Serum metabolites of Simmental crossbred calves before long-distance road transport (positive-ion LC-MS)

Serum was taken from about 8-month-old Simmental crossbred calves at the end of a 3-day commingling period on a farm, just before a 30-hour, roughly 3000 km road journey to a feedlot. These calves were the control pen, which did not receive the alkaline mineral water supplement. Small molecules were profiled by untargeted reverse-phase liquid chromatography–mass spectrometry in positive ion mode, which favours amino acids, choline lipids and acylcarnitines.

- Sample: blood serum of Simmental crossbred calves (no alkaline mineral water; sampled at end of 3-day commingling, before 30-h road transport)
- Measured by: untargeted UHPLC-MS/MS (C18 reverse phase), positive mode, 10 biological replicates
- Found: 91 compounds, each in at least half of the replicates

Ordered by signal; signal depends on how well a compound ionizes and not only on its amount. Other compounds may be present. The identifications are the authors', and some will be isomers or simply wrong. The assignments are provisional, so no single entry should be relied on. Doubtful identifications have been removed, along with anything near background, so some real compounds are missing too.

- LPC 16:0
- SM 34:1;O2
- PC 18:1_18:1
- Phenylalanine
- Tryptophan
- Betaine
- PC 18:0_20:5
- Valine
- Creatine
- Phenylacetylglycine
- Arginine
- PC 18:1_18:2
- Tyrosine
- CAR 2:0
- PC 16:0_16:0
- Kynurenine
- PC O-18:1/18:1
- Gly-Leu
- gamma-Glu-Leu
- Uric acid
- Carnitine
- LPE 18:1
- Glutamine
- Cinnamoylglycine
- PC 16:0_17:0
- Creatinine
- Lysine
- CAR 18:0
- CAR 16:0
- LPC 15:0
- Citrulline
- CAR 18:1
- Isovalerylglycine
- 12,13-DiHOME
- Nicotinamide
- Pyroglutamic acid
- N6,N6,N6-Trimethyllysine
- Glutamic acid
- CAR 14:1
- Pantothenic acid
- CAR 3:0
- CAR 10:0
- Choline
- Ornithine
- Histidine
- Threonine
- CAR 16:1
- 3-Hydroxy-3-methylglutaric acid
- 5-Hydroxyindoleacetic acid
- N4-Acetylcytidine
- Pro-Hyp
- 3-Methylcrotonylglycine
- Asparagine
- Indoleacrylic acid
- Indole-3-acetic acid
- Palmitoleic acid
- Cytidine
- CAR 10:1
- Sphingosine
- 4-Acetamidobutanoic acid
- Guanidoacetic acid
- LPE 22:6
- N-Acetylphenylalanine
- CAR 18:2
- CAR 6:0
- CAR 15:0
- Gly-Pro
- Carnosine
- Oxindole
- Homoarginine
- N2,N2-Dimethylguanosine
- Gly-Phe
- Homovanillic acid
- Anthranilic acid
- 1-Methylguanosine
- Riboflavin
- N6-Acetyllysine
- Leu-Pro
- 3-Aminoisobutyric acid
- Cholic acid
- Nicotinuric acid
- Ala-Ala
- (R)-Equol
- N-Lactoyl-phenylalanine
- Leu-Ala
- Palmitoylethanolamide
- N-Acetyltryptophan
- 5-Methyluridine
- Serine
- Cortisol
- Hypoxanthine

Lysophosphatidylcholine 16:0, sphingomyelin and phosphatidylcholines lead the list, followed by aromatic and branched-chain amino acids, betaine and creatine. A series of acylcarnitines from acetylcarnitine to long-chain species is detected. Equol, which gut microbes make from legume isoflavones, reflects the diet.